Title: MG 18:0

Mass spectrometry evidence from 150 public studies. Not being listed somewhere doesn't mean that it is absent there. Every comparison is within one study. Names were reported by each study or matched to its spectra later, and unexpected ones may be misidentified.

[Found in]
• blood serum (Homo sapiens)  9 studies
• blood plasma (Homo sapiens)  7 studies
• feces (Mus musculus)  7 studies
• blood serum (Mus musculus)  7 studies
• feces (Homo sapiens)  5 studies
• colon contents (Mus musculus)  3 studies
• liver (Mus musculus)  3 studies
• root (Arabidopsis thaliana)  2 studies
• cecal contents (Gallus gallus)  2 studies
• intestinal contents (Larimichthys crocea)  2 studies
• colon (Mus musculus)  2 studies
• RAW264.7 cells (Mus musculus)  2 studies
• blood plasma (Rattus norvegicus)  2 studies
• cultured cells (Saccharomyces cerevisiae)  2 studies
• rhizosphere soil (microbial community)  2 studies
• liver (Aquarana catesbeiana)  1 study
• shoot (Arabidopsis thaliana)  1 study
• seed (Arabidopsis thaliana)  1 study
• mycelium (Aspergillus fumigatus)  1 study
• leaf (Avena sativa)  1 study
• wing (Bombyx mori)  1 study
• whole organism (Bombyx mori)  1 study
• rumen fluid (Bos grunniens)  1 study
• jejunum (Bos grunniens)  1 study
• jejunum (Bos grunniens with Escherichia coli)  1 study
• jejunum (Bos grunniens with Escherichia coli with Pediococcus pentosaceus)  1 study
• feces (Bos taurus)  1 study
• blood serum (Bos taurus)  1 study
• rectal contents (Bos taurus)  1 study
• rumen fluid (Bos taurus)  1 study
• leaf (Camellia sinensis)  1 study
• cultured cells (Candida glabrata)  1 study
• semen (Capra hircus)  1 study
• rectal contents (Capra hircus)  1 study
• blood serum (Capra hircus)  1 study
• ovary (Capra hircus)  1 study
• antler tip mesenchyme (Cervus nippon)  1 study
• cultured cells (Chlamydomonas reinhardtii)  1 study
• visceral mass (Corbicula fluminea)  1 study
• oocytes (Crassostrea gigas)  1 study
• leaf (Cucumis sativus)  1 study
• larva (Danio rerio)  1 study
• larva (Danio rerio with Streptococcus pneumoniae)  1 study
• intestine (Danio rerio)  1 study
• carcass (Drosophila melanogaster)  1 study
• brain (Eleutheronema tetradactylum)  1 study
• blood plasma (Equus caballus)  1 study
• fruit (Fragaria × ananassa)  1 study
• blood plasma (Gallus gallus)  1 study
• blood plasma (Gallus gallus with Mycoplasma synoviae)  1 study
• HL-60 cells (Homo sapiens)  1 study
• HEK293T cells (Homo sapiens)  1 study
• HCT116 cells (Homo sapiens)  1 study
• colorectal tumor (Homo sapiens)  1 study
• A549 cells (Homo sapiens)  1 study
• HEK293 cells (Homo sapiens)  1 study
• stomach (Homo sapiens)  1 study
• diabetic foot ulcer (Homo sapiens with Staphylococcus aureus)  1 study
• NCI-H460 cells (Homo sapiens)  1 study
• HEC-1-B cells (Homo sapiens)  1 study
• breast milk (Homo sapiens)  1 study
• seminal plasma (Homo sapiens)  1 study
• platelets (Homo sapiens)  1 study
• N/TERT-1 cells (Homo sapiens)  1 study
• biliary organoids (Homo sapiens)  1 study
• AGS cells (Homo sapiens with Helicobacter pylori)  1 study
• AGS cells (Homo sapiens with Helicobacter pylori with Latilactobacillus sakei)  1 study
• AGS cells (Homo sapiens)  1 study
• uterine fluid (Homo sapiens)  1 study
• semen (Homo sapiens)  1 study
• activated T cells (Homo sapiens)  1 study
• OVCAR-8 cells (Homo sapiens)  1 study
• cerebral cortex (Homo sapiens)  1 study
• beer residue (Hordeum vulgare with Triticum dicoccon)  1 study
• forewing (Lycorma delicatula)  1 study
• hepatopancreas (Macrobrachium rosenbergii)  1 study
• root (Medicago sativa)  1 study
• gastrocnemius muscle (Mus musculus)  1 study
• duodenal contents (Mus musculus)  1 study
• jejunal contents (Mus musculus)  1 study
• ileal contents (Mus musculus)  1 study
• EO771 cells (Mus musculus)  1 study
• sperm (Mus musculus)  1 study
• feces (Mus musculus with Chlamydia muridarum)  1 study
• femur (Mus musculus)  1 study
• heart (Mus musculus)  1 study
• hepatocellular carcinoma (Mus musculus)  1 study
• skin wound (Mus musculus)  1 study
• skin (Mus musculus)  1 study
• feces (Mus musculus with Saccharomyces boulardii)  1 study
• intestine (Mus musculus)  1 study
• milk (Mus musculus)  1 study
• brown adipose tissue (Mus musculus)  1 study
• brain (Mus musculus)  1 study
• kidney (Mus musculus)  1 study
• colon contents (Mus musculus with Trichinella spiralis)  1 study
• cultured cells (Mycolicibacterium smegmatis)  1 study
• leaf (Nicotiana tabacum with Bacillus velezensis)  1 study
• leaf (Nicotiana tabacum)  1 study
• longissimus dorsi muscle (Ovis aries)  1 study
• feces (Panthera tigris altaica)  1 study
• pod (Phaseolus vulgaris)  1 study
• root (Prunus mume with Prunus persica)  1 study
• root (Prunus mume)  1 study
• esophagus (Rattus norvegicus)  1 study
• blood serum (Rattus norvegicus)  1 study
• intestinal contents (Rattus norvegicus)  1 study
• bark (Salix integra)  1 study
• bark (Salix miyabeana)  1 study
• bark (Salix × jiangsuensis)  1 study
• intestine (Seriola dumerili)  1 study
• midgut (Sesamia inferens)  1 study
• backfat (Sus scrofa)  1 study
• abdominal subcutaneous adipose tissue (Sus scrofa)  1 study
• perivascular adipose tissue (Sus scrofa)  1 study
• bone marrow adipose tissue (Sus scrofa)  1 study
• mesenteric adipose tissue (Sus scrofa)  1 study
• epicardial adipose tissue (Sus scrofa)  1 study
• omental adipose tissue (Sus scrofa)  1 study
• subcutaneous adipose tissue (Sus scrofa)  1 study
• intermuscular adipose tissue (Sus scrofa)  1 study
• mammary adipose tissue (Sus scrofa)  1 study
• pericardial adipose tissue (Sus scrofa)  1 study
• perirenal adipose tissue (Sus scrofa)  1 study
• retroperitoneal adipose tissue (Sus scrofa)  1 study
• spleen-associated adipose tissue (Sus scrofa)  1 study
• blood serum (Sus scrofa)  1 study
• liver (Sus scrofa)  1 study
• pupa (Telenomus remus)  1 study
• leaf (Undaria pinnatifida)  1 study
• flower (Vitex negundo)  1 study
• stem (Vitex negundo)  1 study
• leaf (Vitex negundo)  1 study
• grassland soil (microbial community)  1 study
• rhizosphere (microbial community)  1 study
• lake water (microbial community)  1 study
• rhizosphere soil (microbial community with Glycine max)  1 study
• sediment porewater (microbial community)  1 study

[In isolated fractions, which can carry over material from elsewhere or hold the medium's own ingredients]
• leaf, nanovesicles (Eruca vesicaria subsp. sativa)  1 study
• Huh7 cells, Golgi apparatus (Homo sapiens)  1 study
• glioblastoma stem cells, culture medium (Homo sapiens)  1 study
• glioblastoma stem cells, culture medium (Homo sapiens with Rattus norvegicus)  1 study
• fecal microbiota, extracellular vesicles (Homo sapiens)  1 study
• brain organoids, culture medium (Rattus norvegicus)  1 study
• fecal microbiota, extracellular vesicles (microbial community)  1 study

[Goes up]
• Candida glabrata cells incubated in DMEM; ASN2 deletion vs wild type, both 3 h in DMEM: 2.5-fold (n=6)

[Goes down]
• planktonic microbiome from Lake Taihu surface water collected on 0.7 µm glass-fibre filters; noon (12:00) vs night (2:00) sampling: 3.3-fold (n=4)